**Effect of six days of water withholding on root metabolites of BRL3-overexpressing Arabidopsis thaliana**

BRL3 is a brassinosteroid receptor kinase enriched in vascular tissue. Plants overexpressing a BRL3-GFP fusion from the 35S promoter were grown in soil. They were then kept watered or had water withheld for six days before their roots were sampled. Polar metabolites were measured by GC-TOF-MS.

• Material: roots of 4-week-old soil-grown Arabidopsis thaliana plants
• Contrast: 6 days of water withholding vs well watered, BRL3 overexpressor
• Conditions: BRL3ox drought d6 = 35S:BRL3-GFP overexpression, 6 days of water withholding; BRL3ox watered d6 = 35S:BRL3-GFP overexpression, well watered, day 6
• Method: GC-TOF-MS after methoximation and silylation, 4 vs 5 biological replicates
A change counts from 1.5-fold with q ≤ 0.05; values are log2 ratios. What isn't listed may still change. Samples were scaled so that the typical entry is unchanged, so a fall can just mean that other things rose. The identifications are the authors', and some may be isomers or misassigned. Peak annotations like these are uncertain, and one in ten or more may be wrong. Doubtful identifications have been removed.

Of 64 compounds compared, 8 were higher and 1 lower in “BRL3ox drought d6” than in “BRL3ox watered d6”.

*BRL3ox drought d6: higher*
compound,log2 ratio
Raffinose,+5.5
Fructose,+3.7
Proline,+3.5
Glucose,+2.0
Galactose,+1.8
4-Hydroxyproline,+1.7
Glycerol 3-phosphate,+1.3
Ribulose 5-phosphate,+1.0

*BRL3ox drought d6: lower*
molecule,log2 ratio
Aspartic acid,-0.6

Raffinose rises most, about 47-fold, followed by fructose (13-fold) and proline (11-fold). Glucose, galactose, 4-hydroxyproline and glycerol 3-phosphate rise too, and aspartic acid falls. The change builds over the drought, mainly from day 3 onward.